Title: Headspace volatiles of Citrus fruit peel at an early developmental stage

Peel from Citrus fruit collected at the first sampled stage of a developmental series was ground under liquid nitrogen, and its volatile compounds were trapped from the headspace on a solid-phase microextraction fiber and analysed by gas chromatography–mass spectrometry. Citrus peel stores aroma compounds, largely terpenoids, in its oil glands. Compounds were identified from their mass spectra and retention indices, and aldehydes and alcohols were confirmed against reference standards.

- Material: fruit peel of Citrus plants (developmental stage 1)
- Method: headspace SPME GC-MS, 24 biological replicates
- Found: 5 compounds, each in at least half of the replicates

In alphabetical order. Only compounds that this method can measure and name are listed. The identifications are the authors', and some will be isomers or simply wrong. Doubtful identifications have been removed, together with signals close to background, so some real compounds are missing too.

- cis-Citral
- Citronellal
- Citronellol
- Geranial
- Nerol

All five compounds are acyclic monoterpenoids built on the ten-carbon geranyl skeleton, either aldehydes (citronellal, geranial and its cis isomer neral) or alcohols (citronellol, nerol). Neral (cis-citral) and geranial are the two isomers that together make up citral, the lemon-scented component of citrus oils. The list holds only compounds that passed a strict test, so it should not be read as a full inventory of peel volatiles.